## PE P-16:0_22:4

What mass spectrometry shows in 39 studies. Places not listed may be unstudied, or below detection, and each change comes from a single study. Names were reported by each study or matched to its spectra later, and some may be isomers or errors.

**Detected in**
• blood plasma (Homo sapiens) — 3 studies
• liver (Mus musculus) — 2 studies
• brain (Mus musculus) — 2 studies
• blood serum (Mus musculus) — 2 studies
• heart (Mus musculus) — 2 studies
• coelomic fluid (Azumapecten farreri) — 1 study
• HCT116 cells (Homo sapiens) — 1 study
• iPSC-derived brain organoids (Homo sapiens) — 1 study
• colorectal tumor (Homo sapiens) — 1 study
• HEC-1-B cells (Homo sapiens) — 1 study
• skin fibroblasts (Homo sapiens) — 1 study
• 786-O xenograft tumor (Homo sapiens with Mus musculus) — 1 study
• SH-SY5Y cells (Homo sapiens) — 1 study
• saliva (Homo sapiens) — 1 study
• urine (Homo sapiens) — 1 study
• blood serum (Homo sapiens) — 1 study
• OVCAR-8 cells (Homo sapiens) — 1 study
• cerebral cortex (Homo sapiens) — 1 study
• PANC-1 cells (Homo sapiens) — 1 study
• breast cancer cell lines (Homo sapiens) — 1 study
• lung (Mus musculus) — 1 study
• EO771 cells (Mus musculus) — 1 study
• skin wound (Mus musculus) — 1 study
• blood plasma (Mus musculus) — 1 study
• spleen B cells (Mus musculus) — 1 study
• colon (Mus musculus) — 1 study
• C2C12 cells (Mus musculus) — 1 study
• kidney (Mus musculus) — 1 study
• testis (Mus musculus) — 1 study
• retina (Mus musculus) — 1 study
• colon contents (Mus musculus) — 1 study
• colon contents (Mus musculus with Trichinella spiralis) — 1 study
• skeletal muscle satellite cells (Ovis aries) — 1 study
• left ventricle (Papio anubis) — 1 study
• backfat (Sus scrofa) — 1 study
• liver (Sus scrofa) — 1 study
• blubber (Tursiops truncatus) — 1 study